CAR 16:2

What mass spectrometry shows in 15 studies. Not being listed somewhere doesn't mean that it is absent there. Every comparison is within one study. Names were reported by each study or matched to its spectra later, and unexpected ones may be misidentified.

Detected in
- blood plasma (Homo sapiens)  4 studies
- blood serum (Homo sapiens)  3 studies
- subcutaneous adipose tissue (Gallus gallus domesticus)  1 study
- skeletal muscle (Homo sapiens)  1 study
- blood plasma (Mus musculus)  1 study
- skeletal muscle (Mus musculus)  1 study
- blood serum (Mus musculus)  1 study
- skin (Mus musculus)  1 study
- blood plasma (Rattus norvegicus)  1 study
- liver (Rattus norvegicus)  1 study

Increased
- blood serum of adults | end-stage renal disease vs healthy | 1.6× (n=68)